Title: Metabolites in the culture supernatant of wild-type Aspergillus fumigatus B-5233 (positive ion mode)

Aspergillus fumigatus is an opportunistic mould whose secondary metabolites, notably the immunosuppressive toxin gliotoxin, contribute to its virulence. The wild-type strain B-5233 was cultured for 24 hours, and its cell-free supernatant was analysed by untargeted liquid chromatography–mass spectrometry in positive ion mode. The supernatant contains both leftover medium components and compounds produced by the fungus.

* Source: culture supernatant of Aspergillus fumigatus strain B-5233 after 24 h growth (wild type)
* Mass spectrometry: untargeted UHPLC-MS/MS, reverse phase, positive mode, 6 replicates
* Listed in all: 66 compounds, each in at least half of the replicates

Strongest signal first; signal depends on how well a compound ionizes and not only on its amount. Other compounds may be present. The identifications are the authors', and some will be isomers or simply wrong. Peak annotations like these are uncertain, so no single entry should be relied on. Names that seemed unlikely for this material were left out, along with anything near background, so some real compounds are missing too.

Pyroglutamic acid; Tyrosine; Phenylalanine; Tryptophan; Methionine; Arginine; Valine; Proline; Glutamine; Glutamic acid; Anthranilic acid; Maltose; Glutaric acid; Biotin; Lysine; Pantothenic acid; Betaine.
Threonine; Ergothioneine; Isocitric acid; Riboflavin; Thiamine; Carnitine; Spermidine; Choline; Inositol; Nicotinamide; Glu-Gln; Xanthine; Asparagine; AMP; Cytosine; Pseurotin A; 5'-Methylthioadenosine.
Uracil; Cystine; Glutathione disulfide; Leu-Ala; Leu-Pro; Gly-Phe; GMP; Adenine; CMP; Guanine; Citrulline; UMP; 3-Hydroxyanthranilic acid; Asp-Phe; Val-Phe; GDP; Asp-Glu.
Trehalose; 2-Isopropylmalic acid; NMN; S-Adenosylhomocysteine; Ala-Tyr; Phe-Phe; Val-Pro; Glucosamine 6-phosphate; Ala-Gln; Ala-Ala; NAD+; Gluconic acid; Cys-Gly; Dihydroorotic acid; ADP.

Aromatic and other amino acids dominate, with pyroglutamic acid at the top. Pyroglutamic acid can form from glutamine or glutamate during sample handling and in the ion source. B vitamins such as biotin, pantothenic acid, riboflavin and thiamine may derive from the medium or from the fungus. Pseurotin A, a known A. fumigatus secondary metabolite, is among the fungal products detected.